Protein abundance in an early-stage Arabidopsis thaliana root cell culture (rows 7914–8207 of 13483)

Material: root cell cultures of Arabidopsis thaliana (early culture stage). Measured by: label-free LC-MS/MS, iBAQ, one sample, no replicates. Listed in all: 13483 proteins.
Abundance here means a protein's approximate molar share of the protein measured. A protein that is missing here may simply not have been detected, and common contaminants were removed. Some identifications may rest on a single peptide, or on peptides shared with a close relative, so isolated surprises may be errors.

* Bifunctional dethiobiotin synthetase/7,8-diamino-pelargonic acid aminotransferase, mitochondrial (BIO3-BIO1)  4.5 ppm
* ATP-dependent DNA helicase Q-like 4A (RECQL4A)  4.5 ppm
* Actin-related protein 6 (ARP6)  4.5 ppm
* NEF1 (At5g13390)  4.5 ppm
* Major facilitator superfamily protein (At4g19450)  4.5 ppm
* Phospholipid-transporting ATPase 1 (ALA1)  4.5 ppm
* AT4G14840  4.5 ppm
* Putative pentatricopeptide repeat-containing protein At2g02150 (At2g02150)  4.5 ppm
* WD repeat-containing protein WDS homolog (WDS)  4.5 ppm
* Mitochondrial intermediate peptidase, mitochondrial (OCT1)  4.5 ppm
* Hyperosmolality-gated Ca2+ permeable channel 1.2 (OSCA1.2)  4.5 ppm
* CYP706A2  4.5 ppm
* Endoribonuclease Dicer homolog 2 (At3g03300)  4.5 ppm
* FHA domain-containing protein PS1 (PS1)  4.5 ppm
* Rho GTPase-activating protein 7 (ROPGAP7)  4.5 ppm
* RHOMBOID-like protein 4 (RBL4)  4.5 ppm
* AT3G26910 protein (At3g26910)  4.5 ppm
* At2g44210/F4I1.2 (At2g44210)  4.5 ppm
* At3g21480 protein (At3g21480)  4.5 ppm
* Transcriptional coactivator p15 (PC4) C-terminal domain-containing protein (At5g09240)  4.5 ppm
* Polyadenylate-binding protein 1-B-binding protein (At1g31130)  4.5 ppm
* Glycerophosphocholine acyltransferase 1 (GPC1)  4.5 ppm
* Exonuclease family protein (At2g48100)  4.5 ppm
* Protein FAR1-RELATED SEQUENCE 9 (FRS9)  4.5 ppm
* Cytosolic endo-beta-N-acetylglucosaminidase 1 (ENGASE1)  4.5 ppm
* N-glycosylase/DNA lyase OGG1 (OGG1)  4.5 ppm
* AT4G35730  4.5 ppm
* AT3G46950  4.5 ppm
* Cytokinin dehydrogenase 3 (CKX3)  4.5 ppm
* BTB/POZ domain-containing protein At5g41330 (At5g41330)  4.5 ppm
* Adenine/guanine permease AZG1 (AZG1)  4.5 ppm
* Nucleobase-ascorbate transporter 12 (NAT12)  4.5 ppm
* Berberine bridge enzyme-like 7 (FOX5)  4.5 ppm
* Probable protein phosphatase 2C 14 (At1g67820)  4.5 ppm
* VQ domain-containing protein (At5g46780)  4.4 ppm
* F-box/LRR-repeat protein 10 (FBL10)  4.4 ppm
* Protein phosphatase 2C and cyclic nucleotide-binding/kinase domain-containing protein (At2g20050/At2g20040)  4.4 ppm
* Probable glutamate carboxypeptidase AMP1 (AMP1)  4.4 ppm
* At5g09770 (At5g09770)  4.4 ppm
* DSBA-like thioredoxin domain-containing protein (At5g38900)  4.4 ppm
* Putative F-box protein At3g16590 (At3g16590)  4.4 ppm
* Translation initiation factor IF3-4, chloroplastic (IF3-4)  4.4 ppm
* Patellin-5 (PATL5)  4.4 ppm
* O-fucosyltransferase 29 (OFUT29)  4.4 ppm
* Pentatricopeptide repeat-containing protein At2g25580 (PCMP-H75)  4.4 ppm
* Uncharacterized protein AT4g32920 (At4g32920)  4.4 ppm
* Probable glycosyltransferase STELLO2 (STL2)  4.4 ppm
* Uncharacterized protein (At5g66240)  4.4 ppm
* Sister chromatid cohesion 1 protein 3 (SYN3)  4.4 ppm
* 3-epi-6-deoxocathasterone 23-monooxygenase CYP90D1 (CYP90D1)  4.4 ppm
* Imidazoleglycerol-phosphate dehydratase 2, chloroplastic (HISN5B)  4.4 ppm
* Uncharacterized protein (At4g17540)  4.4 ppm
* Diacylglycerol O-acyltransferase 1 (DGAT1)  4.4 ppm
* Protein kinase superfamily protein (At1g61640)  4.4 ppm
* Probable methyltransferase PMT10 (At1g77260)  4.4 ppm
* Polyadenylate-binding protein-interacting protein 9 (CID9)  4.4 ppm
* Nuclease (At4g29780)  4.4 ppm
* DNA mismatch repair protein MSH6 (MSH6)  4.4 ppm
* Mannosyl-oligosaccharide glucosidase GCS1 (GCS1)  4.4 ppm
* Regulator of telomere elongation helicase 1 homolog (RTEL1)  4.4 ppm
* Organic solute transporter ostalpha protein (DUF300) (At5g26740)  4.4 ppm
* Uncharacterized protein (At1g04650)  4.4 ppm
* RING-type E3 ubiquitin transferase (At1g68070)  4.4 ppm
* Ethylene-responsive transcription factor ERF112 (ERF112)  4.4 ppm
* Uncharacterized protein (At1g54930)  4.4 ppm
* Uncharacterized protein At2g46560 (At2g46560)  4.4 ppm
* Plant intracellular Ras-group-related LRR protein 5 (PIRL5)  4.4 ppm
* AT1G78880  4.4 ppm
* (thale cress) hypothetical protein (At5g41100)  4.4 ppm
* DEAD-box ATP-dependent RNA helicase 58, chloroplastic (RH58)  4.4 ppm
* Probable protein phosphatase 2C 25 (At2g30020)  4.4 ppm
* Uncharacterized membrane protein At3g27390 (At3g27390)  4.4 ppm
* Translation initiation factor eIF2B subunit epsilon (At4g18300)  4.4 ppm
* Dof zinc finger protein DOF3.4 (DOF3.4)  4.4 ppm
* Protein ABIL1 (ABIL1)  4.4 ppm
* Cytochrome P450 86A8 (CYP86A8)  4.4 ppm
* Enhancer of polycomb-like protein (At1g79020)  4.4 ppm
* Transducin/WD40 repeat-like superfamily protein (At3g09080)  4.4 ppm
* Protein LIKE COV 1 (LCV1)  4.3 ppm
* Pentatricopeptide repeat-containing protein At2g16880 (At2g16880)  4.3 ppm
* Cell cycle checkpoint protein RAD17 (RAD17)  4.3 ppm
* Protein POST-ILLUMINATION CHLOROPHYLL FLUORESCENCE INCREASE, chloroplastic (PIFI)  4.3 ppm
* 5'-adenylylsulfate reductase-like 4 (APRL4)  4.3 ppm
* Pentatricopeptide repeat-containing protein At3g22670, mitochondrial (At3g22670)  4.3 ppm
* (thale cress) hypothetical protein (At3g02300)  4.3 ppm
* Antitermination NusB domain-containing protein (At4g26370)  4.3 ppm
* F14B2.25/F14B2.25 (At2g43310)  4.3 ppm
* Neprosin PEP catalytic domain-containing protein (At5g56530)  4.3 ppm
* Mitochondrial import receptor subunit TOM9-1 (TOM9-1)  4.3 ppm
* Protein EMBRYONIC FLOWER 1 (EMF1)  4.3 ppm
* Kinesin-like protein KIN-10A (KIN10A)  4.3 ppm
* Probable serine/threonine-protein kinase CST (CST)  4.3 ppm
* Transcription factor TFIIIC triple barrel domain-containing protein (At3g15420)  4.3 ppm
* AT4G00420  4.3 ppm
* Vacuolar cation/proton exchanger 2 (CAX2)  4.3 ppm
* FAD-linked sulfhydryl oxidase ERV1 (ERV1)  4.3 ppm
* ATP-citrate synthase alpha chain protein 2 (ACLA-2)  4.3 ppm
* At5g52280 (At5g52280)  4.3 ppm
* Formiminotransferase cyclodeaminase-like protein (FTCD-L)  4.3 ppm
* (thale cress) hypothetical protein (At1g03030)  4.3 ppm
* Uncharacterized protein At2g03420 (At2g03420)  4.3 ppm
* Cyclin-like protein (At1g70620)  4.3 ppm
* Leucine-rich repeat family protein (At4g03010)  4.3 ppm
* At5g64480 (At5g64480)  4.3 ppm
* Tubby-like F-box protein 3 (TULP3)  4.3 ppm
* PTAC3  4.3 ppm
* Threonine-tRNA ligase 2 (At3g57320)  4.3 ppm
* Probable protein S-acyltransferase 22 (PAT22)  4.3 ppm
* Uncharacterized protein At3g11560 (At3g11560)  4.3 ppm
* CMP-sialic acid transporter 1 (At5g41760)  4.3 ppm
* Serine/threonine protein phosphatase 2A 57 kDa regulatory subunit B' beta isoform (B'BETA)  4.3 ppm
* Putative cyclin-B3-1 (CYCB3-1)  4.3 ppm
* Oligopeptide transporter 3 (OPT3)  4.3 ppm
* Transmembrane protein (At5g09995)  4.3 ppm
* emb1273  4.3 ppm
* At2g15560 (At2g15560)  4.3 ppm
* Probable glucan endo-1,3-beta-glucosidase BG5 (BG5)  4.3 ppm
* AT4G36090  4.3 ppm
* Cleavage and polyadenylation specificity factor (CPSF) A subunit protein (At3g11960)  4.3 ppm
* (thale cress) hypothetical protein (At1g08315)  4.3 ppm
* DNA repair protein RAD51 homolog 1 (RAD51)  4.3 ppm
* Probable E3 ubiquitin-protein ligase ARI15 (ARI15)  4.3 ppm
* Dihydrofolate reductase (At4g24380)  4.3 ppm
* (thale cress) hypothetical protein (At3g51580)  4.3 ppm
* Pentatricopeptide repeat-containing protein At3g06920 (At3g06920)  4.2 ppm
* Pentatricopeptide repeat-containing protein At1g09190 (PCMP-E70)  4.2 ppm
* Cytochrome P450 734A1 (CYP734A1)  4.2 ppm
* (thale cress) hypothetical protein (At1g59520)  4.2 ppm
* UDP-arabinose 4-epimerase 1 (MUR4)  4.2 ppm
* Protein CUP-SHAPED COTYLEDON 2 (NAC098)  4.2 ppm
* Nuclear transcription factor Y subunit C-1 (NFYC1)  4.2 ppm
* Putative cytochrome P450 (At1g75130)  4.2 ppm
* TRM19 (At3g53540)  4.2 ppm
* Mutator transposase MUDRA protein (At5g15685)  4.2 ppm
* Cysteine-rich receptor-like protein kinase 17 (CRK17)  4.2 ppm
* Auxin response factor 19 (ARF19)  4.2 ppm
* Transcription factor bHLH121 (BHLH121)  4.2 ppm
* Protein NRT1/ PTR FAMILY 6.3 (NPF6.3)  4.2 ppm
* Aspartate aminotransferase, cytoplasmic isozyme 2 (ASP4)  4.2 ppm
* Protein CHROMATIN REMODELING 4 (CHR4)  4.2 ppm
* Uncharacterized protein (At4g14615)  4.2 ppm
* Putative pentatricopeptide repeat-containing protein At3g23330 (PCMP-H32)  4.2 ppm
* Probable ribosome-binding factor A, chloroplastic (At4g34730)  4.2 ppm
* Purine permease 14 (PUP14)  4.2 ppm
* Protein POLLENLESS 3-LIKE 2 (At3g51280)  4.2 ppm
* ATP-dependent zinc metalloprotease FTSH 7, chloroplastic (FTSH7)  4.2 ppm
* NAD(P)-binding Rossmann-fold superfamily protein (At1g66130)  4.2 ppm
* Phytochromobilin:ferredoxin oxidoreductase, chloroplastic (HY2)  4.2 ppm
* Zinc finger AN1 and C2H2 domain-containing stress-associated protein 11 (SAP11)  4.2 ppm
* Pentatricopeptide repeat-containing protein At2g03380, mitochondrial (PCMP-E47)  4.2 ppm
* PI-PLC X domain-containing protein At5g67130 (At5g67130)  4.2 ppm
* non-specific serine/threonine protein kinase (At3g58640)  4.2 ppm
* Protein YIP (At3g52760)  4.2 ppm
* Endonuclease/exonuclease/phosphatase domain-containing protein (At4g30900)  4.2 ppm
* BSD domain-containing protein (At5g65910)  4.2 ppm
* Gibberellic acid methyltransferase 1 (GAMT1)  4.2 ppm
* AT1G72040  4.2 ppm
* Uncharacterized protein At3g24490 (At3g24490)  4.2 ppm
* BUG22 (At3g12300)  4.2 ppm
* Ethylene response sensor 1 (ERS1)  4.2 ppm
* Receptor protein kinase TMK1 (TMK1)  4.2 ppm
* (thale cress) hypothetical protein (At5g18210)  4.2 ppm
* Temperature-sensitive sn-2 acyl-lipid omega-3 desaturase (ferredoxin), chloroplastic (FAD8)  4.2 ppm
* Homeobox protein knotted-1-like 4 (KNAT4)  4.2 ppm
* ARM repeat superfamily protein (At3g57570)  4.2 ppm
* Alpha carbonic anhydrase 5 (ACA5)  4.2 ppm
* Myb family transcription factor PHL7 (PHL7)  4.2 ppm
* Dentin sialophosphoprotein-like protein (At5g52530)  4.2 ppm
* Protein JASON (JASON)  4.2 ppm
* O-methyltransferase family protein (At1g33030)  4.2 ppm
* BEL1-like homeodomain protein 6 (BLH6)  4.2 ppm
* Large ribosomal subunit protein bL33c (rpl33)  4.2 ppm
* Kinesin-like protein KIN-14R (KIN14R)  4.2 ppm
* F-box protein SKIP3 (SKIP3)  4.1 ppm
* Transcriptional regulator ATRX-like protein (At3g27350)  4.1 ppm
* Receptor-like protein 51 (RLP51)  4.1 ppm
* Calcium-dependent protein kinase 28 (CPK28)  4.1 ppm
* Probable protein phosphatase 2C 35 (At3g06270)  4.1 ppm
* tRNA dimethylallyltransferase 2 (IPT2)  4.1 ppm
* Protein FLC EXPRESSOR (FLX)  4.1 ppm
* Uncharacterized protein (At3g13677)  4.1 ppm
* Thylakoid lumenal 17.9 kDa protein, chloroplastic (At4g24930)  4.1 ppm
* Phosphate transporter PHO1 homolog 3 (PHO1;H3)  4.1 ppm
* At2g44370 (At2g44370)  4.1 ppm
* Serine aminopeptidase S33 domain-containing protein (At2g47630)  4.1 ppm
* Homeobox-DDT domain protein RLT2 (RLT2)  4.1 ppm
* Uncharacterized protein (At1g44780)  4.1 ppm
* Transcriptional adapter ADA2a (ADA2A)  4.1 ppm
* ELMO/CED-12 family protein (At2g44770)  4.1 ppm
* Signal recognition particle subunit SRP72 (At1g67650)  4.1 ppm
* Disease resistance RPP13-like protein 4 (RPP13L4)  4.1 ppm
* Trypsin family protein (At3g12950)  4.1 ppm
* MEI1  4.1 ppm
* Netrin receptor DCC (At3g50910)  4.1 ppm
* Alpha-hydroxynitrile lyase (HNL)  4.1 ppm
* COBRA-like protein 8 (COBL8)  4.1 ppm
* Protein DETOXIFICATION 37 (DTX37)  4.1 ppm
* Dirigent protein 14 (DIR14)  4.1 ppm
* Probable magnesium transporter NIPA6 (At2g21120)  4.1 ppm
* Agamous-like MADS-box protein AGL3 (AGL3)  4.1 ppm
* Uncharacterized protein (At5g23510)  4.1 ppm
* Peroxidase 7 (PER7)  4.1 ppm
* F16B3.27 protein (At3g02640)  4.1 ppm
* Membralin-like protein At1g60995 (At1g60995)  4.1 ppm
* GTP cyclohydrolase 1 (GCH1)  4.1 ppm
* Branched-chain-amino-acid aminotransferase-like protein 2 (At5g27410)  4.1 ppm
* Homeobox prospero protein (At5g58920)  4.1 ppm
* GPI inositol-deacylase (At3g27325)  4.1 ppm
* Putative nuclear RNA export factor SDE5 (SDE5)  4.1 ppm
* Leucine--tRNA ligase, chloroplastic/mitochondrial (EMB2369)  4.1 ppm
* Cysteine/Histidine-rich C1 domain family protein (At4g02540)  4.1 ppm
* Cystatin/monellin superfamily protein (At5g56910)  4.1 ppm
* Beta-glucuronosyltransferase GlcAT14B (GLCAT14B)  4.1 ppm
* Zinc finger protein BRUTUS (BTS)  4.1 ppm
* Phospholipid-transporting ATPase 3 (ALA3)  4.1 ppm
* Peptidyl-prolyl cis-trans isomerase CYP28, chloroplastic (CYP28)  4.1 ppm
* Uncharacterized protein (At2g23390)  4.1 ppm
* Protein OBERON 1 (OBE1)  4.1 ppm
* RING-H2 finger protein ATL16 (ATL16)  4.1 ppm
* U-box domain-containing protein 41 (PUB41)  4 ppm
* LMBR1-like membrane protein (At5g65290)  4 ppm
* (thale cress) hypothetical protein (At1g48310)  4 ppm
* Serine/threonine-protein phosphatase PP1 isozyme 9 (TOPP9)  4 ppm
* Hydroxyproline O-galactosyltransferase GALT6 (GALT6)  4 ppm
* Two-component response regulator ARR4 (ARR4)  4 ppm
* Probable aldo-keto reductase 3 (At1g60690)  4 ppm
* Phosphoinositide phosphatase SAC5 (SAC5)  4 ppm
* Alpha-N-acetylglucosaminidase (NAGLU)  4 ppm
* Protein LAZ1 homolog 1 (At1g77220)  4 ppm
* Protein MICRORCHIDIA 1 (MORC1)  4 ppm
* Uncharacterized protein At1g68030 (At1g68030)  4 ppm
* Mediator of RNA polymerase II transcription subunit 33B (MED33B)  4 ppm
* Chromatin modification-related protein EAF1 A (EAF1A)  4 ppm
* (thale cress) hypothetical protein (At5g07820)  4 ppm
* Uncharacterized protein At2g26110 (At2g26110)  4 ppm
* Zinc ion binding protein (At5g15690)  4 ppm
* Mitochondrial uncoupling protein 4 (PUMP4)  4 ppm
* Defensin-like protein 37 (EDA21)  4 ppm
* Nuclear localized protein (At1g48580)  4 ppm
* AT3G13740  4 ppm
* Protein SCAR2 (SCAR2)  4 ppm
* AT1G24350 protein (At1g24350)  4 ppm
* Protein Brevis radix-like 4 (BRXL4)  4 ppm
* Transmembrane protein (At5g65440)  4 ppm
* AT1G21150  4 ppm
* G-type lectin S-receptor-like serine/threonine-protein kinase At1g11330 (At1g11330)  4 ppm
* Protein NETWORKED 1A (NET1A)  4 ppm
* Rhomboid-like protein 20 (RBL20)  4 ppm
* Haloacid dehalogenase-like hydrolase (HAD) superfamily protein (At5g45170)  4 ppm
* Transcription initiation factor TFIID subunit 12 (TAF12)  4 ppm
* Probable WRKY transcription factor 7 (WRKY7)  4 ppm
* AT4G14970  4 ppm
* Protein MULTIPLE CHLOROPLAST DIVISION SITE 1 (MCD1)  4 ppm
* Pectinesterase inhibitor 6 (PMEI6)  4 ppm
* Glutathione S-transferase U9 (GSTU9)  4 ppm
* (thale cress) hypothetical protein (At3g19370)  4 ppm
* mRNA cap guanine-N(7) methyltransferase 2 (At3g52210)  4 ppm
* Glycosyltransferase 6 (GT6)  4 ppm
* Aminotransferase ALD1, chloroplastic (ALD1)  4 ppm
* Ras-related protein RABH1c (RABH1C)  4 ppm
* (thale cress) hypothetical protein (At3g60410)  4 ppm
* Pentatricopeptide repeat-containing protein At5g04810, chloroplastic (PPR4)  4 ppm
* Transcriptional regulator ATRX (At3g52240)  4 ppm
* Transcription initiation factor TFIID subunit 10 (TAF10)  4 ppm
* D-cysteine desulfhydrase 2, mitochondrial (At3g26115)  4 ppm
* K(+) efflux antiporter 6 (KEA6)  4 ppm
* At4g01790 (At4g01790)  4 ppm
* AT5G42330  3.9 ppm
* (thale cress) hypothetical protein (At5g62340)  3.9 ppm
* S-adenosyl-L-methionine-dependent methyltransferases superfamily protein (At5g44170)  3.9 ppm
* (thale cress) hypothetical protein (At1g21090)  3.9 ppm
* SNF1-related protein kinase regulatory subunit gamma-like PV42a (PV42A)  3.9 ppm
* Heptahelical transmembrane protein 4 (HHP4)  3.9 ppm
* Endoplasmic reticulum transmembrane protein (At3g03160)  3.9 ppm
* Probable protein phosphatase 2C 69 (At5g10740)  3.9 ppm
* SPX domain-containing protein 2 (SPX2)  3.9 ppm
* Protein PHOX3 (PHOX3)  3.9 ppm
* Cysteine-rich receptor-like protein kinase 3 (CRK3)  3.9 ppm
* Endoglucanase 1 (CEL2)  3.9 ppm
* Arginine-glutamic acid dipeptide repeat protein (At1g09040)  3.9 ppm
* (thale cress) hypothetical protein (At1g05120)  3.9 ppm
* F-box/LRR-repeat protein At3g59190 (At3g59190)  3.9 ppm
* Probable serine/threonine-protein kinase PBL1 (PBL1)  3.9 ppm
* L-type lectin-domain containing receptor kinase I.9 (LECRK19)  3.9 ppm
* AT1G54380  3.9 ppm
* Uncharacterized protein (At3g14670)  3.9 ppm
* G-type lectin S-receptor-like serine/threonine-protein kinase SD2-5 (SD25)  3.9 ppm
* AT5G53810  3.9 ppm
* FBD-associated F-box protein At5g56380 (At5g56380)  3.9 ppm
* At2g40570 (At2g40570)  3.9 ppm
* Putative UDP-arabinose 4-epimerase 4 (At5g44480)  3.9 ppm
* Protein PHOTOPERIOD-INDEPENDENT EARLY FLOWERING 1 (PIE1)  3.9 ppm
* Heavy metal-associated isoprenylated plant protein 35 (HIPP35)  3.9 ppm
* Protein phosphatase 2C 7 (HAB2)  3.9 ppm